Negative-mode metabolite profile of safflower rhizosphere soil under three cropping systems in Yunnan

Rhizosphere soil was brushed from the roots of flowering safflower (Carthamus tinctorius) at three sites in Yunnan, China. The sites were a soybean–safflower rotation at Chenghai, a tobacco–safflower rotation at Longpan, and safflower grown under an apple orchard at Lijiang. Each plot sample pooled soil from fifteen plants, and small molecules were surveyed by untargeted reverse-phase LC-MS in negative ion mode. Because each cropping system sits at a different location, differences in soil type and climate cannot be separated from the effect of the cropping system.

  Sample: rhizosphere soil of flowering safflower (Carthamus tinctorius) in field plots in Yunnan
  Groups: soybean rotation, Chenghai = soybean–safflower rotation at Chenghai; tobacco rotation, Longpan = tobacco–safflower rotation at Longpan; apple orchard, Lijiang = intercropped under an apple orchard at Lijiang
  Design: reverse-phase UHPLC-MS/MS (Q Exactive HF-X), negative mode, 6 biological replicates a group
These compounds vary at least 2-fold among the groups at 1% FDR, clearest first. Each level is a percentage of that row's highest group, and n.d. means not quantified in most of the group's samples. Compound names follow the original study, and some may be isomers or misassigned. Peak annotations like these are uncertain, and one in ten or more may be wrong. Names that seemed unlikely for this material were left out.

| compound | soybean rotation, Chenghai | tobacco rotation, Longpan | apple orchard, Lijiang |
| --- | --- | --- | --- |
| Glutamic acid | 4 | 100 | 3 |
| Allantoin | 100 | <1 | <1 |
| 3-Hydroxydecanoic acid | 100 | 11 | 8 |
| LPE 16:0 | 7 | 77 | 100 |
| LPE 16:1 | 8 | 62 | 100 |
| LPE 18:1 | 10 | 63 | 100 |
| Caffeic acid | 100 | 23 | 18 |
| 3-Hydroxybenzoic acid | 100 | 30 | 27 |
| 9,10-DiHOME | 29 | 100 | 44 |
| Uridine | 34 | 63 | 100 |
| LPE 18:2 | 20 | 45 | 100 |
| Fumaric acid | 100 | 40 | 38 |
| Myristic acid | 100 | 57 | 27 |
| Rhamnose | 30 | 100 | 42 |

The lysophosphatidylethanolamines LPE 16:0, 16:1, 18:1 and 18:2 are lowest at Chenghai and highest at Lijiang. Allantoin, caffeic acid, 3-hydroxybenzoic acid, fumaric acid and 3-hydroxydecanoic acid peak at Chenghai, while glutamic acid is largely confined to Longpan. Rhizosphere soil mixes root exudates, root debris and microbial metabolites, so these profiles cannot be traced to a single source.